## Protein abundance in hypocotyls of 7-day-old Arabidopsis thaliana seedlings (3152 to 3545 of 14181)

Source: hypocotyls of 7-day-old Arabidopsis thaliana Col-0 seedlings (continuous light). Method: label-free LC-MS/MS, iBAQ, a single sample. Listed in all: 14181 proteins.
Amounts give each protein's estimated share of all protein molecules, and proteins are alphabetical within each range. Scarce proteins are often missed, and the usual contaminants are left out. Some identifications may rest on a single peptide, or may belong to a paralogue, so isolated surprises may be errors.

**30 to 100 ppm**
Peroxisomal OPC-8:0-CoA ligase 1 (4CLL5); 5-formyltetrahydrofolate cyclo-ligase, mitochondrial (5FCL); Malonate--CoA ligase (AAE13); Probable acyl-activating enzyme 17, peroxisomal (AAE17); AP-1 complex subunit sigma-1 (AAP19-1); ABC transporter B family member 28 (ABCB28); ABC transporter I family member 20 (ABCI20); ADP-ribosylation factor GTPase-activating protein AGD12 (AGD12); ADP-ribosylation factor GTPase-activating protein AGD7 (AGD7); Arabinogalactan O-methyltransferase 1 (AGM1).
Acetolactate synthase small subunit 2, chloroplastic (AHASS2); AT-hook motif nuclear-localized protein 3 (AHL3); PHD finger protein ALFIN-LIKE 4 (AL4); THO complex subunit 4D (ALY4); Allene oxide cyclase 2, chloroplastic (AOC2); Peptide chain release factor APG3, chloroplastic (APG3); Anthranilate synthase beta subunit 1, chloroplastic (ASB1); Glycoside hydrolase family 19 catalytic domain-containing protein (At1g02360); BSD domain-containing protein (At1g03350); Uncharacterized protein (At1g04660).
Uncharacterized protein At1g05320 (At1g05320); At1g07080/F10K1_15 (At1g07080); Zinc finger CCCH domain-containing protein 4 (At1g07360); (thale cress) hypothetical protein (At1g09150); F-box/FBD/LRR-repeat protein At1g13570 (At1g13570); Uncharacterized membrane protein At1g16860 (At1g16860); RNA-binding (RRM/RBD/RNP motifs) family protein (At1g20880); Calcium-binding EF hand family protein (At1g21630); DPP6 N-terminal domain-like protein (At1g21680); Endoplasmic reticulum vesicle transporter protein (At1g22200).
E3 ubiquitin-protein ligase RNF170 (At1g22510); Pentatricopeptide repeat-containing protein At1g26460, mitochondrial (At1g26460); SIT4 phosphatase-associated family protein (At1g30470); MOSC domain-containing protein (At1g30910); HINT 2 (At1g31160); Vacuolar protein sorting-associated protein 55 homolog (At1g32410); Uncharacterized protein (At1g33810); AT1G45688; (thale cress) hypothetical protein (At1g49740); Saccharopine dehydrogenase NADP binding domain-containing protein (At1g50450).
Nucleolar GTP-binding protein 1 (At1g50920); RING-type E3 ubiquitin transferase (At1g52780); At1g54500/F20D21_31 (At1g54500); Actin cross-linking protein (DUF569) (At1g59710); Putative WEB family protein At1g65010, chloroplastic (At1g65010); Transmembrane protein, putative (DUF2358) (At1g65230); BSD domain-containing protein (At1g69030); Uncharacterized protein (At1g70650); Sugar transporter ERD6-like 6 (At1g75220); (thale cress) hypothetical protein (At1g76870).
Peroxynitrite isomerase Rv2717c (At1g79260); AT2G01190 protein (At2g01190); Putative clathrin assembly protein At2g01600 (At2g01600); 60S ribosomal export protein NMD3 (At2g03820); AT2G04039; DM2 domain-containing protein (At2g14880); Thioredoxin domain-containing protein 9 homolog (At2g18990); Uncharacterized protein At2g26210 (At2g26210); Tropinone reductase homolog At2g29300 (At2g29300); peptidylprolyl isomerase (At2g30695).
Haloacid dehalogenase-like hydrolase domain-containing protein At2g33255 (At2g33255); Tyrosine--tRNA ligase 1, cytoplasmic (At2g33840); Uncharacterized protein (At2g34310); AT2G35830 protein (At2g35830); Uncharacterized protein At2g38710 (At2g38710); Uncharacterized protein At2g38770 (At2g38770); Uncharacterized protein At2g39795, mitochondrial (At2g39795); Appr-1-p processing enzyme family protein (At2g40600); Uncharacterized methyltransferase At2g41040, chloroplastic (At2g41040); Uncharacterized protein At2g42710 (At2g42710).
At2g43780/F18O19.11 (At2g43780); Alanine-tRNA ligase (At2g45060); Probable cytochrome c oxidase subunit 5C-1 (At2g47380); NADH dehydrogenase [ubiquinone] iron-sulfur protein 6, mitochondrial (At3g03070); Zinc finger CCCH domain-containing protein 34 (At3g06410); Rubisco methyltransferase family protein (At3g07670); AT3G08600; AT3g08780/F17O14_25 (At3g08780); (thale cress) hypothetical protein (At3g09580); YTH domain-containing family protein (At3g13060).
Protein LURP-one-related 12 (At3g15810); Late embryogenesis abundant protein (LEA) family protein (At3g17520); (thale cress) hypothetical protein (At3g18580); (thale cress) hypothetical protein (At3g18790); 2-oxoglutarate (2OG) and Fe(II)-dependent oxygenase superfamily protein (At3g19000); Fe2OG dioxygenase domain-containing protein (At3g19010); Aminopeptidase (DUF3754) (At3g19340); (thale cress) hypothetical protein (At3g20680); At3g27200 (At3g27200); At3g27230 (At3g27230).
Metalloenzyme domain-containing protein (At3g30841); FAD/NAD(P)-binding oxidoreductase family protein (At3g44190); Enoyl-[acyl-carrier-protein] reductase, mitochondrial (At3g45770); Alpha/beta-Hydrolases superfamily protein (At3g48410); AT3G50590; DnaJ (DUF3353) (At3g51140); beta-galactosidase (At3g54440); GATA-type transcription activator N-terminal domain-containing protein (At3g56290); Uncharacterized protein (At3g57990); (thale cress) hypothetical protein (At3g60810).
At4g05400 (At4g05400); (thale cress) hypothetical protein (At4g10140); (thale cress) hypothetical protein (At4g10280); Uncharacterized protein AT4g11790 (At4g11790); Putative transferase At4g12130, mitochondrial (At4g12130); ER membrane protein complex subunit 3 (At4g12590); AT4G15450; CASP-like protein 1D1 (At4g15610); Uncharacterized protein (At4g16180); Large ribosomal subunit protein bL19cz (At4g17560).
Adenylosuccinate lyase (At4g18440); Probable pre-mRNA-splicing factor ATP-dependent RNA helicase DEAH9 (At4g18465); Pollen-specific protein-like At4g18596 (At4g18596); Berberine bridge enzyme-like 21 (At4g20840); AT4G22720; Ribosomal protein L25/Gln-tRNA synthetase, anti-codon-binding domain-containing protein (At4g23620); Formin-like protein (DUF1421) (At4g28300); At4g29870 (At4g29870); AT4G30996; ER membrane protein complex subunit 7 homolog (At4g32130).
Probable protein phosphatase 2C 62 (At4g33500); Aspartate--tRNA ligase, chloroplastic/mitochondrial (At4g33760); At4g34150 (At4g34150); Pantothenate kinase (At4g35360); RNA-binding (RRM/RBD/RNP motifs) family protein (At4g35785); SAP domain-containing protein (At4g39680); FAD synthase (At5g03430); (thale cress) hypothetical protein (At5g04600); AT5G05480; AT5G05500.
Cell division related protein-like (At5g06110); HXXXD-type acyl-transferase family protein (At5g07860); AT5G08580; 3-oxoacyl-[acyl-carrier-protein] reductase (At5g10050); (thale cress) hypothetical protein (At5g11280); Regulator of chromosome condensation (RCC1) family protein (At5g11580); EMB3135 (At5g11890); GEM-like protein 5 (At5g13200); Auxin-responsive GH3 family protein (At5g13360); TOG domain-containing protein (At5g14790).
AT5G16550; Anamorsin homolog (At5g18400); H/ACA ribonucleoprotein complex subunit 2 (At5g20160); Zn-dependent exopeptidases superfamily protein (At5g20660); Histone H2B.10 (At5g22880); (thale cress) hypothetical protein (At5g23535); Uncharacterized protein At5g23575 (At5g23575); PsbP C-terminal domain-containing protein (At5g27390); Translation initiation factor eIF2B subunit delta (At5g38640); At5g38980 (At5g38980).
AT5G42070; AT5g42220/K5J14_2 (At5g42220); Uncharacterized protein At5g43580 (At5g43580); AT5G47860; Thylakoid lumenal 15.0 kDa protein 2, chloroplastic (At5g52970); AT5G57860; Trafficking protein particle complex subunit (At5g58030); D-xylose-proton symporter-like 3, chloroplastic (At5g59250); Uncharacterized protein At5g62140 (At5g62140); GTPase ERA-like, chloroplastic (At5g66470).
PI-PLC X domain-containing protein At5g67130 (At5g67130); ATEXO70D2; Embryo-specific protein ATS3B (ATS3B); Beta-amylase 2, chloroplastic (BAM2); Beta-glucosidase 16 (BGLU16); Biotin synthase, mitochondrial (BIO2); Serine/threonine-protein kinase BSK2 (BSK2); Serine/threonine-protein kinase BSK3 (BSK3); Serine/threonine-protein kinase BSK5 (BSK5); Serine/threonine-protein kinase BSK7 (BSK7).
SNF1-related protein kinase regulatory subunit gamma-1-like (CBSCBS2); CBS domain-containing protein CBSCBSPB3 (CBSCBSPB3); DUF21 domain-containing protein At4g14240 (CBSDUF1); Probable carotenoid cleavage dioxygenase 4, chloroplastic (CCD4); Cell division cycle 5-like protein (CDC5); Cellulose synthase A catalytic subunit 3 [UDP-forming] (CESA3); CBL-interacting serine/threonine-protein kinase 26 (CIPK26); CLP protease regulatory subunit CLPX3, mitochondrial (CLPX3); Probable calcium-binding protein CML49 (CML49); Probable calcium-binding protein CML50 (CML50).
Ubiquinone biosynthesis O-methyltransferase, mitochondrial (COQ3); Cytochrome c oxidase subunit 1 (COX1); Cytochrome c oxidase subunit 6a, mitochondrial (COX6A); 10 kDa chaperonin 1, chloroplastic (CPN10-1); Cleavage and polyadenylation specificity factor subunit 3-I (CPSF73-I); COP9 signalosome complex subunit 7 (CSN7); Probable carboxylesterase 2 (CXE2); Transmembrane emp24 domain-containing protein p24delta4 (CYB); Peptidyl-prolyl cis-trans isomerase CYP40 (CYP40); Peptidyl-prolyl cis-trans isomerase CYP71 (CYP71).
Cytochrome P450 710A2 (CYP710A2); Cytochrome P450 71B26 (CYP71B26); Cytochrome P450 72A11 (CYP72A11); Carotene epsilon-monooxygenase, chloroplastic (CYP97C1); Cytochrome c-2 (CYTC-2); Stress-response A/B barrel domain-containing protein DABB1 (DABB1); Protease Do-like 7 (DEGP7); DEK domain-containing chromatin-associated protein 4 (DEK4); Trihelix transcription factor DF1 (DF1); Diacylglycerol kinase 7 (DGK7).
D-lactate dehydrogenase [cytochrome], mitochondrial (DLD); Dynamin-2A (DRP2A); Divinyl chlorophyllide a 8-vinyl-reductase, chloroplastic (DVR); 1-deoxy-D-xylulose-5-phosphate synthase, chloroplastic (DXS); Glycine--tRNA ligase, chloroplastic/mitochondrial 2 (EDD1); Elongation factor Ts, mitochondrial (EFTS); Leucine--tRNA ligase, chloroplastic/mitochondrial (EMB2369); Equilibrative nucleotide transporter 1 (ENT1); Eukaryotic peptide chain release factor subunit 1-3 (ERF1-3); Electron transfer flavoprotein-ubiquinone oxidoreductase, mitochondrial (ETFQO).
Ricin B-like lectin EULS3 (EULS3); Delta(12)-fatty-acid desaturase (FAD2); Ferritin-4, chloroplastic (FER4); Peptidyl-prolyl cis-trans isomerase FKBP18, chloroplastic (FKBP18); Peptidyl-prolyl cis-trans isomerase FKBP53 (FKBP53); FLUCTUATING-LIGHT-ACCLIMATION protein 1, chloroplastic (FLAP1); Fructokinase-like 2, chloroplastic (FLN2); Folylpolyglutamate synthase (FPGS2); Alpha-L-fucosidase 1 (FUC1); Polygalacturonate 4-alpha-galacturonosyltransferase (GAUT1).
Galacturonosyltransferase 8 (GAUT8); Nuclear pore complex protein GP210 (GB210); GLABRA2 expression modulator (GEM); ATPase GET3D, chloroplastic (GET3D); Alpha-mannosidase 2 (GMII); Alpha-1,3-mannosyl-glycoprotein 2-beta-N-acetylglucosaminyltransferase (GNTI); Gamma-soluble NSF attachment protein (GSNAP); Glutathione S-transferase F11 (GSTF11); Glutathione S-transferase U16 (GSTU16); Homogentisate 1,2-dioxygenase (HGO).
Hypersensitive-induced response protein 2 (HIR2); Hypersensitive-induced response protein 4 (HIR4); Bifunctional phosphatase IMPL2, chloroplastic (HISN7); Probable thiol methyltransferase 2 (HOL3); Hydroxyproline O-arabinosyltransferase 1 (HPAT1); 4-hydroxyphenylpyruvate dioxygenase (HPD); Heat shock protein 90-3 (HSP90-3); Protein HEAT STRESS TOLERANT DWD 1 (HTD1); Probable acyl-CoA dehydrogenase IBR3 (IBR3); Isocitrate lyase (ICL).
Isochorismate synthase 2, chloroplastic (ICS2); Importin subunit alpha-4 (IMPA4); Inosine-5'-monophosphate dehydrogenase 1 (IMPDH); Protein IQ-DOMAIN 28 (IQD28); Protein IQ-DOMAIN 31 (IQD31); Jacalin-related lectin 5 (JAL5); Kinesin-like protein KIN-14B (KIN14B); Stress-induced protein KIN2 (KIN2); Laccase-11 (LAC11); Long chain base biosynthesis protein 2a (LCB2a).
Extradiol ring-cleavage dioxygenase (LIGB); Light-harvesting complex-like protein 3 isotype 1, chloroplastic (LIL3.1); LRS1; Protein LIGHT-DEPENDENT SHORT HYPOCOTYLS 6 (LSH6); Sm-like protein LSM8 (LSM8); Methionine aminopeptidase 1D, chloroplastic/mitochondrial (MAP1D); Microtubule-associated protein 70-1 (MAP70.1); Elongation factor G-2, mitochondrial (MEFG2); 1,4-dihydroxy-2-naphthoyl-CoA synthase, peroxisomal (MENB); Monooxygenase 1 (MO1).
Mitochondrial outer membrane import complex protein METAXIN (MTX1); Alpha-N-acetylglucosaminidase (NAGLU); Nicotinate phosphoribosyltransferase 1 (NAPRT1); NAD(P)H-quinone oxidoreductase subunit I, chloroplastic (ndhI); NAD(P)H-quinone oxidoreductase subunit M, chloroplastic (ndhM); NAD(P)H-quinone oxidoreductase subunit O, chloroplastic (ndhO); Cysteine desulfurase 1, chloroplastic (NFS2); Nuclear transcription factor Y subunit C-1 (NFYC1); NDR1/HIN1-like protein 10 (NHL10); Deaminated glutathione amidase, chloroplastic/cytosolic (NLP2).
Protein NRT1/ PTR FAMILY 8.3 (NPF8.3); Novel plant SNARE 13 (NPSN13); DNA-directed RNA polymerase II subunit 2 (NRPB2); Thiohydroximate-O-sulfate sulfur/sulfate-lyase (nitrile-forming) NSP3 (NSP3); Nudix hydrolase 19, chloroplastic (NUDT19); Nuclear pore complex protein NUP155 (NUP155); Nuclear pore complex protein NUP62 (NUP62); Nuclear pore complex protein NUP93A (NUP93A); Nuclear pore complex protein NUP98A (NUP98A); Outer envelope protein 80, chloroplastic (OEP80).
Threonine dehydratase biosynthetic, chloroplastic (OMR1); Oxysterol-binding protein-related protein 3B (ORP3B); Protein OS-9 homolog (OS9); OVARIAN TUMOR DOMAIN-containing deubiquitinating enzyme 1 (OTU1); OVARIAN TUMOR DOMAIN-containing deubiquitinating enzyme 2 (OTU2); Serine--tRNA ligase, chloroplastic/mitochondrial (OVA7); Probable prolyl 4-hydroxylase 10 (P4H10); Probable prolyl 4-hydroxylase 9 (P4H9); Delta-1-pyrroline-5-carboxylate synthase A (P5CSA); Pentatricopeptide repeat-containing protein At4g16390, chloroplastic (P67).
Polyadenylate-binding protein 5 (PAB5); Proteasome subunit alpha type-5-B (PAE2); Pheophorbide a oxygenase, chloroplastic (PAO); Probable inactive purple acid phosphatase 29 (PAP29); Probable plastid-lipid-associated protein 9, chloroplastic (PAP9); Peptidyl-prolyl cis-trans isomerase PASTICCINO1 (PAS1); Very-long-chain (3R)-3-hydroxyacyl-CoA dehydratase PASTICCINO 2 (PAS2); Patellin-6 (PATL6); Proteasome subunit beta type-3-B (PBC2); Phosphoenolpyruvate carboxykinase (ATP) 2 (PCK2).
PLASMODESMATA CALLOSE-BINDING PROTEIN 2 (PDCB2); [Pyruvate dehydrogenase (acetyl-transferring)] kinase, mitochondrial (PDK); Plasmodesmata-located protein 3 (PDLP3); Sister chromatid cohesion protein PDS5 homolog A (PDS5A); Peroxidase 15 (PER15); Peroxidase 38 (PER38); Peroxidase 66 (PER66); Prefoldin subunit 6 (PFD6); Phosphoglycolate phosphatase 2 (PGLP2); Protein-L-isoaspartate O-methyltransferase 1 (PIMT1).
Phospholipase D gamma 1 (PLDGAMMA1); Serine/threonine protein phosphatase 2A 55 kDa regulatory subunit B alpha isoform (PP2AB1); PRA1 family protein B4 (PRA1B4); U4/U6 small nuclear ribonucleoprotein Prp31 homolog (PRP31); Phosphatidylserine decarboxylase proenzyme 3 (PSD3); Probable ubiquitin conjugation factor E4 (PUB1); Pseudouridine-5'-phosphate glycosidase (PUMY); Plant UBX domain-containing protein 3 (PUX3); GPN-loop GTPase QQT2 (QQT2); Ras-related protein RABA1a (RABA1A).
Ras-related protein RABG3c (RABG3C); DNA repair RAD52-like protein 1, mitochondrial (RAD52-1); RAN GTPase-activating protein 2 (RANGAP2); Polyadenylate-binding protein RBP47C (RBP47C); B3 domain-containing protein REM19 (REM19); Probable galactinol--sucrose galactosyltransferase 6 (RFS6); DEAD-box ATP-dependent RNA helicase 53, mitochondrial (RH53); DEAD-box ATP-dependent RNA helicase 7 (RH7); Trifunctional UDP-glucose 4,6-dehydratase/UDP-4-keto-6-deoxy-D-glucose 3,5-epimerase/UDP-4-keto-L-rhamnose-reductase RHM3 (RHM3); Large ribosomal subunit protein uL16z (RPL10A).
Large ribosomal subunit protein uL1x (RPL10AC); Large ribosomal subunit protein uL13w (RPL13AD); 26S proteasome regulatory subunit RPN13 (RPN13); 26S proteasome non-ATPase regulatory subunit 2 homolog B (RPN1B); Large ribosomal subunit protein uL10x (RPP0C); Small ribosomal subunit protein uS19m (RPS19); Small ribosomal subunit protein eS21z (RPS21B); Small ribosomal subunit protein uS4y (RPS9C); Arabinosyltransferase RRA3 (RRA3); Reticulon-like protein B5 (RTNLB5).
Subtilisin-like protease SBT2.6 (SBT2.6); SUMO-conjugating enzyme SCE1 (SCE1); Serine carboxypeptidase-like 48 (SCPL48); Serine carboxypeptidase-like 8 (SCPL8); Exocyst complex component SEC5A (SEC5A); Exocyst complex component SEC6 (SEC6); SEC61G2; Monocopper oxidase-like protein SKS1 (SKS1); Small nuclear ribonucleoprotein SmD3a (SMD3A); Sucrose nonfermenting 4-like protein (SNF4).
Sorting nexin 1 (SNX1); Sorting nexin 2A (SNX2A); Spermine synthase (SPMS); Rhodanese-like domain-containing protein 4A, chloroplastic (STR4A); Serine/threonine-protein kinase STY46 (STY46); Small ubiquitin-related modifier 2 (SUMO2); SUN domain-containing protein 1 (SUN1); Syntaxin-71 (SYP71); Sec-independent protein translocase protein TATB, chloroplastic (TATB); Tetraspanin-8 (TET8).
Tubulin-folding cofactor B (TFCB); Thiamine biosynthetic bifunctional enzyme TH1, chloroplastic (TH1); Phosphomethylpyrimidine synthase, chloroplastic (THIC); Mitochondrial import inner membrane translocase subunit TIM8 (TIM8); TOM1-like protein 2 (TOL2); Tetraspanin-18 (TOM2AH2); Mitochondrial import receptor subunit TOM5 homolog (TOM5); Thiamine pyrophosphokinase 1 (TPK1); Alpha,alpha-trehalose-phosphate synthase [UDP-forming] 1 (TPS1); Multifunctional methyltransferase subunit TRM112 homolog A (TRM112A).
Trafficking protein particle complex II-specific subunit 120 homolog (TRS120); Protein TRANSPARENT TESTA GLABRA 1 (TTG1); Arogenate dehydrogenase 2, chloroplastic (TYRAAT2); U2 small nuclear ribonucleoprotein B'' (U2B''); Oligouridylate-binding protein 1A (UBP1A); UDP-glycosyltransferase 79B3 (UGT79B3); Sterol 3-beta-glucosyltransferase UGT80A2 (UGT80A2); UDP-glycosyltransferase 86A2 (UGT86A2); UDP-glycosyltransferase 89A2 (UGT89A2); Flavonol 7-O-rhamnosyltransferase (UGT89C1).
Uridine kinase-like protein 4 (UKL4); E3 ubiquitin-protein ligase UPL2 (UPL2); Protein VAC14 homolog (VAC14); Vacuolar protein sorting-associated protein 26A (VPS26A); Vacuolar protein sorting-associated protein 41 homolog (VPS41); Vacuolar-sorting receptor 1 (VSR1); Tocopherol O-methyltransferase, chloroplastic (VTE4); COMPASS-like H3K4 histone methylase component WDR5A (WDR5A); Myosin-17 (XI-K); Probable xyloglucan endotransglucosylase/hydrolase protein 11 (XTH11).
Xyloglucan endotransglucosylase/hydrolase protein 9 (XTH9); Ycf3-interacting protein 1, chloroplastic (Y3IP1); Protein YIP4b (YIP4B); Zinc finger CCCH domain-containing protein 33 (ZFN1).